**Rat brain metabolites across sham surgery, ischemic stroke and stroke with astaxanthin (negative-ion LC-MS)**

Rats had the middle cerebral artery blocked with an intraluminal filament, which cuts blood flow to much of the striatum and cortex on one side and models ischemic stroke. Sham animals had the same surgery without occlusion. A third group had the stroke and was treated with astaxanthin, a red carotenoid antioxidant from microalgae and seafood. Brain extracts were profiled by untargeted LC-MS in negative ion mode.

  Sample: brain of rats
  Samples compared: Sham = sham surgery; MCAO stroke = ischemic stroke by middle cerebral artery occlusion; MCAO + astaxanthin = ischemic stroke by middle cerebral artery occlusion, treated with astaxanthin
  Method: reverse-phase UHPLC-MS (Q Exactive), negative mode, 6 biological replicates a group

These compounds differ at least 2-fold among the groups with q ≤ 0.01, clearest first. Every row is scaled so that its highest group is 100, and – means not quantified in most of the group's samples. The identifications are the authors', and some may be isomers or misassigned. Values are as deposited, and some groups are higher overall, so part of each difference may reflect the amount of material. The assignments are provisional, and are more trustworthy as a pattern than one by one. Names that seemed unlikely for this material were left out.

| Molecule | Sham | MCAO stroke | MCAO + astaxanthin |
| --- | --- | --- | --- |
| UDP-glucose | 100 | 6 | 3 |
| Allantoin | 100 | 11 | 11 |
| Guanosine | 100 | 9 | 9 |
| Adenylosuccinic acid | 100 | 32 | 16 |
| Uridine | 100 | 23 | 34 |
| Cysteine-glutathione disulfide | 100 | 19 | 19 |
| Inosine | 100 | 15 | 38 |
| Phosphoethanolamine | 100 | 28 | 39 |
| CDP-ethanolamine | 100 | 14 | 32 |
| CDP | 26 | 100 | 92 |
| GTP | 100 | 24 | 40 |
| 1-Methyladenosine | 33 | 100 | 64 |
| Cholesterol sulfate | 100 | 30 | 30 |

Most of the varying rows are highest after sham surgery, among them UDP-glucose, GTP, guanosine, inosine, uridine, allantoin and the phospholipid precursors CDP-ethanolamine and phosphoethanolamine. CDP and 1-methyladenosine instead peak in stroke brains. In the astaxanthin-treated stroke group most of these rows stay close to untreated stroke values. The part of the brain that was sampled is not specified, and infarct size varies between animals.